## Lipid species in CHO-S cells grown in suspension

CHO-S is a Chinese hamster ovary line adapted to grow in suspension and widely used for recombinant protein production. The parental cells were cultured in shake flasks with 8 mM glutamine and harvested in mid-exponential phase. Lipids were quantified per number of cells by direct-infusion shotgun mass spectrometry to inform the biomass equation of CHO metabolic models.

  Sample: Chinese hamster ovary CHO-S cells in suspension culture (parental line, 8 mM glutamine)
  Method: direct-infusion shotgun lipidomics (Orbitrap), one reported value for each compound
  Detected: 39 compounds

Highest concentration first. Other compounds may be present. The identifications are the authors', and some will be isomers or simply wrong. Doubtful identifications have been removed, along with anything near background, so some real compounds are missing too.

  PC 18:1_18:1
  PE 18:1_18:1
  PC 16:0_18:1
  SM 18:1;O2/16:0
  SM 18:1;O2/22:0
  PC 16:1_18:1
  SM 18:1;O2/20:0
  SM 18:1;O2/24:1
  SM 18:1;O2/24:0
  PC 16:0_16:1
  PS 18:0_18:1
  PC 18:0_18:1
  PE 16:0_18:1
  PG 18:1_18:1
  PE 16:1_18:1
  PS 18:1_18:1
  PI 34:1
  PC O-34:1
  PC O-36:2
  PA 18:0_18:1
  PC 16:0_16:0
  SM 18:1;O2/18:0
  DG 18:1_18:1
  SM 18:1;O2/14:0
  SM 18:1;O2/16:1
  PS 16:0_18:1
  PA 18:1_18:1
  PI 38:2
  PI 34:2
  PG 16:0_18:1
  DG 16:0_18:1
  PE 16:0_16:1
  DG 18:0_18:1
  LPE 18:1
  PG 18:0_18:1
  PA 16:0_18:1
  PA 16:0_16:0
  LPE 16:0
  PE 16:0_16:0

Dioleoyl phosphatidylcholine and dioleoyl phosphatidylethanolamine are the top two species, and sphingomyelins on a sphingosine base with 16:0, 22:0, 24:0 and 24:1 chains are prominent. Minor classes include phosphatidylglycerol, phosphatidic acid, diacylglycerols and lysophosphatidylethanolamines. Cholesterol and cardiolipin are outside what this shotgun method covers.